# Faecal cationic metabolites in mice given an oral antibiotic cocktail compared with untreated mice

Male C57BL/6 mice from three breeders received ampicillin, neomycin, metronidazole and vancomycin in their drinking water for three days to deplete the gut microbiota. Their faeces were then compared with those of untreated mice. Amino acids, amines, nucleosides and related cations were measured by capillary electrophoresis–mass spectrometry.

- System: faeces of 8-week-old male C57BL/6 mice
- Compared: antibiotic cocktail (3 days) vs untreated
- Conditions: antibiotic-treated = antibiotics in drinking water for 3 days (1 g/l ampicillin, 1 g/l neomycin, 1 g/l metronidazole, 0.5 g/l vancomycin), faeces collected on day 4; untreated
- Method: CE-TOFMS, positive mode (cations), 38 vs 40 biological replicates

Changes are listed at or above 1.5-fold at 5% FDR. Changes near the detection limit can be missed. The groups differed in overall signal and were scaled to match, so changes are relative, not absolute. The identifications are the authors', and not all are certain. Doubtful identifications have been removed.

Of 84 compounds compared, 26 were higher and 16 lower in “antibiotic-treated” than in “untreated”.

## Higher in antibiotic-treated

| molecule | fold | same direction in | q |
| --- | --- | --- | --- |
| Saccharopine | 32× | 24/25 | 1e-13 |
| Cadaverine | 22× | 38/38 | 3e-20 |
| Creatine | 17× | 36/38 | 5e-20 |
| N-Acetylputrescine | 12× | 25/25 | 8e-11 |
| Creatinine | 12× | 37/38 | 2e-14 |
| Putrescine | 10× | 25/25 | 1e-09 |
| 5-Hydroxylysine | 8.3× | 38/38 | 6e-25 |
| Taurine | 5.5× | 34/37 | 2e-07 |
| N6-Carboxymethyllysine | 5× | 38/38 | 1e-23 |
| 5-Aminopentanoic acid | 4.5× | 32/36 | 2e-07 |
| Betaine | 4.3× | 18/18 | 8e-06 |
| 4-Guanidinobutanoic acid | 4× | 38/38 | 1e-08 |
| GABA | 3.3× | 35/38 | 2e-13 |
| Tryptophan | 3.3× | 38/38 | 1e-15 |
| Proline | 3.2× | 38/38 | 6e-14 |
| Imidazolepropionic acid | 3.2× | 18/25 | 9e-05 |
| Asparagine | 2.6× | 33/36 | 7e-07 |
| Tyramine | 2.4× | 26/33 | 4e-07 |
| Phenylalanine | 2.4× | 35/38 | 3e-09 |
| Leucine | 2.2× | 34/38 | 3e-09 |
| Arginine | 2× | 33/38 | 6e-05 |
| Isoleucine | 1.7× | 31/38 | 4e-06 |
| Tyrosine | 1.7× | 33/38 | 0.0001 |
| Valine | 1.6× | 31/38 | 2e-07 |
| Glycine | 1.6× | 30/38 | 7e-09 |
| Hydroxyproline | 1.6× | 30/38 | 0.0003 |

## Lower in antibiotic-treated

| compound | fold | same direction in | q |
| --- | --- | --- | --- |
| Hypoxanthine | 13× | 38/38 | 1e-23 |
| Cytidine | 7.4× | 35/36 | 5e-27 |
| Inosine | 7.2× | 35/35 | 6e-24 |
| Guanosine | 6.3× | 33/33 | 8e-24 |
| 1-Methyl-4-imidazoleacetic acid | 4.2× | 21/21 | 1e-20 |
| Pyridoxamine 5'-phosphate | 3.6× | 2/2 | 0.0004 |
| Guanine | 3.2× | 18/18 | 1e-10 |
| Uracil | 2.9× | 16/16 | 1e-12 |
| Adenosine | 2.9× | 12/13 | 0.0001 |
| Homoserine | 2.5× | 18/18 | 1e-14 |
| Spermidine | 2.5× | 35/38 | 2e-14 |
| Nicotinic acid | 1.8× | 35/38 | 3e-10 |
| Pyridoxal | 1.7× | 12/13 | 2e-05 |
| Uridine | 1.7× | 20/21 | 2e-12 |
| Thiamine | 1.5× | 33/38 | 2e-08 |

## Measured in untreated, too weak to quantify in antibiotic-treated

| molecule | replicates detected |
| --- | --- |
| N-Methylalanine | 36/40 |

Many free amino acids and host-derived compounds such as creatine, creatinine and taurine are higher after antibiotics, consistent with less bacterial breakdown. Nucleosides and purine bases, including hypoxanthine, inosine, guanosine and cytidine, are lower. The polyamines cadaverine and putrescine rise strongly; these data cannot say whether that reflects host sources or bacteria that survive the antibiotics.